Title: Liver lipids of mice on a methionine-choline deficient diet versus a control diet

Mice were fed either a methionine-choline deficient (MCD) diet or a control diet, and their livers were profiled by untargeted reverse-phase LC-MS lipidomics in positive ion mode. Lacking choline and methionine, the liver cannot make enough phosphatidylcholine to export triglyceride in VLDL, so fat builds up and steatohepatitis with inflammation and fibrosis follows. Unlike obesogenic diets, the MCD diet makes mice lose weight, so it models the liver injury of MASH rather than its metabolic setting.

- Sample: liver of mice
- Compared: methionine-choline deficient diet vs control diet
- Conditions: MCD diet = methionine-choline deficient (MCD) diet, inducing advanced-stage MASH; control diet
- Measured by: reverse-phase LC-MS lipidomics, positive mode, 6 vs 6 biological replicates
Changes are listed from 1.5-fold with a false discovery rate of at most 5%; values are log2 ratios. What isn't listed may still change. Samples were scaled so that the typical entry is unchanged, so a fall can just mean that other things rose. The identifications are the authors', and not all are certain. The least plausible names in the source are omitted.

Of 96 compounds compared, 35 were higher and 27 lower in “MCD diet” than in “control diet”.

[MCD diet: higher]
- TG 16:0_22:6_22:6 | +5.4
- TG 16:0_20:4_22:6 | +4.6
- TG 16:0_18:0_18:0 | +4.5
- TG 18:2_18:2_18:3 | +4.0
- TG 18:1_18:1_22:5 | +3.9
- TG 18:1_18:2_20:4 | +3.5
- TG 16:0_18:2_22:6 | +3.4
- TG 18:1_18:1_20:4 | +3.2
- CAR 18:0 | +3.2
- TG 16:0_18:1_20:4 | +2.8
- TG 18:1_18:2_18:3 | +2.7
- TG 16:0_18:2_20:4 | +2.7
- DG 18:1_20:4 | +2.6
- TG 16:0_18:0_18:1 | +2.5
- TG 18:1_18:1_20:1 | +2.5
- TG 18:0_18:1_18:1 | +2.3
- TG 16:0_18:2_18:3 | +2.3
- DG 18:0_18:1 | +2.1
- TG 16:0_17:0_18:1 | +2.1
- TG 18:1_18:1_18:3 | +1.9
- TG 18:1_18:1_18:2 | +1.8
- TG 16:0_16:0_18:3 | +1.7
- TG 18:1_18:1_18:1 | +1.6
- DG 18:1_18:2 | +1.6
- LPC O-18:1 | +1.4
- DG 18:0_20:4 | +1.4
- DG 16:0_20:4 | +1.3
- TG 16:0_18:1_18:3 | +1.3
- TG 16:0_16:0_17:0 | +1.1
- Cer 18:0;O2/16:0 | +1.0
- DG 18:1_18:1 | +0.9
- TG 15:0_18:1_18:2 | +0.9
- PC O-34:2 | +0.8
- DG 16:0_18:2 | +0.6
- DG 16:0_18:0 | +0.6

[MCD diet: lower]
- VAE 16:0 | -4.8
- PI 36:3 | -4.1
- PC 16:0_16:1 | -3.8
- PE 16:0_16:1 | -3.4
- PC 18:2_20:4 | -3.3
- PS 18:0_20:4 | -2.7
- PC 15:0_16:0 | -2.6
- PS 18:0_22:6 | -2.4
- PI 40:5 | -2.3
- PI 40:6 | -2.3
- PE 18:1_18:2 | -2.1
- PC 18:0_20:3 | -2.0
- LPE 18:2 | -1.8
- PE 18:1_20:4 | -1.8
- LPC 18:1 | -1.7
- PE 16:0_18:1 | -1.5
- LPE 20:4 | -1.3
- PE 18:0_18:2 | -1.2
- PI 38:2 | -1.2
- Coenzyme Q9 | -1.1
- LPE 22:6 | -1.0
- PE 18:0_20:4 | -0.9
- Cer 18:1;O2/23:0 | -0.9
- PE O-16:1_20:4 | -0.8
- PC 16:0_16:0 | -0.8
- PE 16:0_22:5 | -0.8
- PE 18:0_22:4 | -0.7

Many triglycerides rise, several of the steepest being those carrying polyunsaturated chains such as 22:6 and 20:4, together with several diacylglycerols. Membrane phospholipids (PC, PE, PI and PS species) mostly fall, with species containing palmitoleate (16:1) among the largest drops. Retinyl palmitate falls sharply, in line with loss of vitamin A stores from stellate cells as they activate in the injured liver.